## PC 18:1_20:5

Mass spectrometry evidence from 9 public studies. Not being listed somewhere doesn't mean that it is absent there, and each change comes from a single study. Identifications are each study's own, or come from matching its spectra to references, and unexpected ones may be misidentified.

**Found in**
coelomic fluid (Azumapecten farreri); 1 study
sperm (Crassostrea gigas); 1 study
oocytes (Crassostrea gigas); 1 study
kidney marrow (Danio rerio); 1 study
hemolymph plasma (Litopenaeus vannamei with Vibrio parahaemolyticus); 1 study
colon (Mus musculus); 1 study
liver (Mus musculus); 1 study
blood plasma (Rattus norvegicus); 1 study

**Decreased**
SV40 large T-immortalized mouse embryonic fibroblasts; A769662 plus erastin vs erastin alone (8 h): 1.5× (n=3)